== Terpene changes between stages EL35 and EL36 in Zaomeiguixiang table grape berries (Vitis vinifera) ==

Zaomeiguixiang is a purple-red table grape with strong Muscat flavour. Its berries were compared at EL36 (intermediate sugar) and EL35 (onset of colouring and softening). Monoterpenes were measured in berry juice by headspace solid-phase microextraction GC-MS, with free and glycoside-bound forms pooled.

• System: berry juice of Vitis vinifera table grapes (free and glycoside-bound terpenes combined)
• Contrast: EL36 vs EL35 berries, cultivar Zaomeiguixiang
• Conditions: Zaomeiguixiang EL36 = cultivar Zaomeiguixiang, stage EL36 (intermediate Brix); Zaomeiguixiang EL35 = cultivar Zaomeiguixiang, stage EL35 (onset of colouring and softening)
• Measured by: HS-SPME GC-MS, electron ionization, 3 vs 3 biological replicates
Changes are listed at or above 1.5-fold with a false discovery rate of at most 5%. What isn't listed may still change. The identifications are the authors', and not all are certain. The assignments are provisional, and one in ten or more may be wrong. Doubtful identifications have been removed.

Of 25 compounds tested, 21 were higher and 1 lower in “Zaomeiguixiang EL36” than in “Zaomeiguixiang EL35”.

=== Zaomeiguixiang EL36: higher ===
• Myrcene: 6.9×, 3/3 agree
• trans-Rose oxide: 6.6×, 3/3 agree
• Terpinen-4-ol: 6.2×, 3/3 agree
• Linalool oxide (pyranoid): 5.6×, 3/3 agree
• Nerol: 5.3×, 3/3 agree
• trans-Isogeraniol: 5.3×, 3/3 agree
• Phellandrene: 4.7×, 3/3 agree
• cis-beta-Ocimene: 4.1×, 3/3 agree
• Geranial: 4×, 3/3 agree
• Citronellol: 4×, 3/3 agree
• trans-beta-Ocimene: 3.8×, 3/3 agree
• Limonene: 3.8×, 3/3 agree
• cis-Citral: 3.6×, 3/3 agree
• Linalool: 3.5×, 3/3 agree
• Allo-ocimene: 3.5×, 3/3 agree
• cis-Isogeraniol: 3.3×, 3/3 agree
• (E,Z)-Allo-ocimene: 3.3×, 3/3 agree
• Terpinolene: 3.1×, 3/3 agree
• cis-Linalool oxide (furanoid): 2.5×, 3/3 agree
• Geraniol: 2.4×, 3/3 agree
• alpha-Terpineol: 1.7×, 3/3 agree

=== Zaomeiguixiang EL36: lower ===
• Geranic acid: 4.5×, 3/3 agree

Most terpenes rose by two- to sevenfold, including myrcene, trans-rose oxide, nerol and citronellol. Geranic acid fell by about 4.5-fold.